Belgian endive chicons of variety Takine: four versus two weeks of forcing at 16 °C

Roots of the Belgian endive (Cichorium intybus) variety Takine were forced in darkness at 16 °C for four or two weeks, with staggered starts so that all chicons were harvested together. The inner leaves were then extracted in mildly acidified water. The bitter sesquiterpene lactones of chicory occur free, as 15-glycosides and as 15-oxalyl esters.

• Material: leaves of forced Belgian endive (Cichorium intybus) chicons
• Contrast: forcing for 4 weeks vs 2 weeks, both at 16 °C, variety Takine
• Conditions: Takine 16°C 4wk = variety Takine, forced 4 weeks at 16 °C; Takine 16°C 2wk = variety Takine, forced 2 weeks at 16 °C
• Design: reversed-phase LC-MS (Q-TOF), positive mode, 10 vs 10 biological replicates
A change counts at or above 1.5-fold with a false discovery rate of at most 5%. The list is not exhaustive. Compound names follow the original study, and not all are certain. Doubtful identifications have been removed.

Of 17 compounds tested, none was higher and 3 lower in “Takine 16°C 4wk” than in “Takine 16°C 2wk”.

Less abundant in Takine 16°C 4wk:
name,factor,replicates_agreeing
"11,13-Dihydro-8-deoxylactucin",3.4×,9/9
Chlorogenic acid,1.7×,7/8
Tryptophan,1.6×,9/10

With longer forcing in this variety, free 11,13-dihydro-8-deoxylactucin falls most strongly. Chlorogenic acid and tryptophan also fall.